**Human blood plasma metabolites in stage IV rheumatoid arthritis compared with healthy individuals (HILIC, positive ion mode)**

Fasting morning plasma was collected from outpatients at a hospital in China and profiled by untargeted hydrophilic-interaction LC-MS/MS. Patients with rheumatoid arthritis were assigned to stages by their total score on the 2010 ACR/EULAR classification criteria, with stage IV being the highest score of 10. They were compared with healthy individuals. Participants had received no treatment in the preceding month and had no diabetes, hepatitis B, gastrointestinal disease or other rheumatic disease.

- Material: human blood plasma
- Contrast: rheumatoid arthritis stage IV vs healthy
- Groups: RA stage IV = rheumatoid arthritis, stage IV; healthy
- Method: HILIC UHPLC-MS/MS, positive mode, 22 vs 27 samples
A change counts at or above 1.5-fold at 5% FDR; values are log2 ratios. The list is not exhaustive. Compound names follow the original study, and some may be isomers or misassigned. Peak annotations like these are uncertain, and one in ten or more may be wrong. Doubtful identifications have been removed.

Of 38 compounds compared, none was higher and 1 lower in “RA stage IV” than in “healthy”.

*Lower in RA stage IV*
name	log2_ratio	q
Kynurenic acid	-0.8	0.003

Kynurenic acid is a product of the kynurenine branch of tryptophan breakdown and is lower in stage IV plasma. The stages here reflect the classification score, which sums joint involvement, serology, acute-phase reactants and symptom duration, and not radiographic damage. Because each group is a set of different people, differences in age, sex or diet between the groups could contribute.